**Fecal bile acids in mice after levofloxacin compared with saline**

Female C57BL/6J mice received levofloxacin (235 mg/kg subcutaneously once a day) or saline for five days. Fecal bile acids were measured by targeted LC-MS at day 7, after a 36-hour washout. Secondary bile acids such as deoxycholic acid are made only by gut bacteria from liver-derived primary bile acids.

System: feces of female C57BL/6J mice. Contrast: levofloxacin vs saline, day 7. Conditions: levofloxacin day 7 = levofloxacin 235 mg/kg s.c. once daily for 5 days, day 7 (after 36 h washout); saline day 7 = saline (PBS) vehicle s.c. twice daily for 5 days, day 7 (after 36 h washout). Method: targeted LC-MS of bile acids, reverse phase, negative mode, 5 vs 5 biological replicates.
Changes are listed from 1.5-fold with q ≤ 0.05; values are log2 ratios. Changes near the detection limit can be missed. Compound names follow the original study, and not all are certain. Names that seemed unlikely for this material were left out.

Of 8 compounds compared, none was higher and 3 lower in “levofloxacin day 7” than in “saline day 7”.

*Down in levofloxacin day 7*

| Compound | Log2 fold change |
| --- | --- |
| Deoxycholic acid | -8.0 |
| Taurodeoxycholic acid | -5.6 |
| Ursodeoxycholic acid | -2.7 |

The decreases include deoxycholic acid, its taurine conjugate and ursodeoxycholic acid. All three depend on bacterial transformation of primary bile acids. The response varied between animals: one treated mouse showed little of the change.